Metabolites of healthy mouse lung tissue by positive-mode LC-MS

Whole lungs came from control mice given PBS in place of both Lactobacillus johnsonii and endotoxin, within a study of how this gut bacterium influences endotoxin-induced acute lung injury. Extracts were surveyed by untargeted reversed-phase LC-MS in positive ion mode.

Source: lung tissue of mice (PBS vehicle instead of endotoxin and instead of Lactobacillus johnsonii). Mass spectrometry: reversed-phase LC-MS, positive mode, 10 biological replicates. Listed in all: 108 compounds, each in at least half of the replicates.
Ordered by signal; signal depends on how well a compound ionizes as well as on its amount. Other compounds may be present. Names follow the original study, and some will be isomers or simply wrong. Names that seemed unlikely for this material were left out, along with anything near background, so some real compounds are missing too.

LPC 16:0; LPC 18:0; PC 18:2_18:2; LPC 20:4; LPC 18:1; PC 16:0_18:2; LPC 16:1; PC 16:0_16:0; PC 16:0_18:1; LPC 22:6; PC 16:0_22:6; CAR 16:0; SM 18:1;O2/16:0; Glutathione disulfide; Carnitine; CAR 2:0; Nicotinamide; PC 14:0_16:0; CAR 18:1; PC 18:0_20:4; PC 18:1_18:1; DG 18:0_18:2; Creatine; Tyrosine; Glutamic acid; LPE 16:0; LPE P-16:0; LPC 14:0; LPE 22:6; Uric acid.
DG 18:1_18:2; LPC O-16:0; PC 16:0_20:5; Glutathione; Glutamine; CAR 14:0; Pantothenic acid; CAR 4:0; LPC 20:2; LPC O-18:1; LPC 15:0; LPC 17:0; LPC 20:1; S-Adenosylhomocysteine; PS 18:0_20:4; PC 18:1_22:6; FAD; MG 18:2; SM 18:0;O2/16:0; Sphingosine; 2-Methylguanosine; Alanine; N-Acetylneuraminic acid; Cer 18:1;O2/16:0; 2-Methylbutyrylcarnitine; Trimethylamine N-oxide; Spermine; 5'-Methylthioadenosine; N-Glycolylneuraminic acid; Palmitoylethanolamide.
PC 14:0_20:4; ADMA; LPE 16:1; N6,N6,N6-Trimethyllysine; CAR 4:0;OH; PC 18:0_22:5; 4-Pyridoxic acid; N2,N2-Dimethylguanosine; Serine; CAR 12:0; N1-Methyl-2-pyridone-5-carboxamide; Linoleoyl ethanolamide; Oleoyl ethanolamide; Retinol; Stearoyl ethanolamide; Phenylacetylglycine; Uracil; Methionine sulfoxide; GMP; 7-Methylguanine; trans-4-Hydroxyproline; CAR 8:0; Asp-Glu; Hypotaurine; 1-Methyladenosine; Cytosine; Ornithine; Ophthalmic acid; Glycerophosphoethanolamine; Leu-Pro.
5-Hydroxyindoleacetic acid; Methylimidazoleacetic acid; 5-Methylcytidine; gamma-Glu-Cys; Guanine; Adenosine; CAR 6:0; CAR 3:0; Oxindole; N-Acetylglutamic acid; 4-Guanidinobutanoic acid; Xanthurenic acid; Glu-Ala; Hippuric acid; Asp-Leu; Cystine; N-Acetylaspartic acid; Spermidine.

Phosphatidylcholines and lysophosphatidylcholines dominate the top, consistent with lung tissue rich in membranes and surfactant, followed by acylcarnitines, carnitine, creatine and amino acids. Glutathione disulfide ranks above reduced glutathione, which can arise partly from oxidation during extraction. Retinol is also detected; the lung stores vitamin A in lipid-laden fibroblasts.